Title: Galactitol

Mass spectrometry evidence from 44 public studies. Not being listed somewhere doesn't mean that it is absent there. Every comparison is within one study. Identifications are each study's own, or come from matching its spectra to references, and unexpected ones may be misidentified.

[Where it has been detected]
* urine (Homo sapiens) — 5 studies
* blood plasma (Homo sapiens) — 4 studies
* feces (Homo sapiens) — 3 studies
* gastrocnemius muscle (Mus musculus) — 3 studies
* feces (Mus musculus) — 2 studies
* cecal contents (Mus musculus) — 2 studies
* quadriceps muscle (Mus musculus) — 2 studies
* embryonic fibroblasts (Mus musculus) — 2 studies
* whole body (Anopheles coluzzii with Plasmodium falciparum) — 1 study
* milk (Bos taurus) — 1 study
* cultured cells (Chaetoceros sp.) — 1 study
* head (Drosophila melanogaster) — 1 study
* cultured cells (Dunaliella sp.) — 1 study
* blood plasma (Equus caballus) — 1 study
* feces (Gallus gallus) — 1 study
* tempeh (Glycine max with Rhizopus sp.) — 1 study
* HEK293 cells (Homo sapiens) — 1 study
* colostrum (Homo sapiens) — 1 study
* pluripotent stem cells (Homo sapiens) — 1 study
* definitive endoderm (Homo sapiens) — 1 study
* saliva (Homo sapiens) — 1 study
* MCF-7 cells (Homo sapiens) — 1 study
* MDA-MB-231 cells (Homo sapiens) — 1 study
* glioblastoma xenograft (Homo sapiens with Mus musculus) — 1 study
* grain (Hordeum vulgare) — 1 study
* ISE6 cells (Ixodes scapularis) — 1 study
* ISE6 cells (Ixodes scapularis with Anaplasma phagocytophilum) — 1 study
* ISE6 cells (Ixodes scapularis with Borrelia burgdorferi) — 1 study
* ISE6 cells (Ixodes scapularis with Rickettsia buchneri) — 1 study
* seed (Medicago truncatula) — 1 study
* blood serum (Mus musculus) — 1 study
* lens (Mus musculus) — 1 study
* skeletal muscle (Mus musculus) — 1 study
* visceral white adipose tissue (Mus musculus) — 1 study
* striatum (Mus musculus) — 1 study
* heart (Mus musculus) — 1 study
* leaf (Nicotiana tabacum) — 1 study
* cultured cells (Phaeodactylum tricornutum) — 1 study
* urine (Rattus norvegicus) — 1 study
* cultured cells (Synechococcus sp.) — 1 study
* feces (Taeniopygia guttata) — 1 study
* leaf (Vitis vinifera) — 1 study

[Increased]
* esca scorched leaves vs healthy vines — leaves of field-grown Vitis vinifera 'Malvasia Fina' vines — 3.7× (n=6)
* esca scorched vs chlorotic leaves — leaves of field-grown Vitis vinifera 'Malvasia Fina' vines — 2.8× (n=6)
* yogurt (fermented) vs non-fermented milk — lyophilized dairy products made from cow's milk — 7.6× (n=5)

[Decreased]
* definitive endoderm vs pluripotent stem cells, wild type — definitive endoderm cells differentiated from human pluripotent stem cells vs human pluripotent stem cells — 17× (n=8)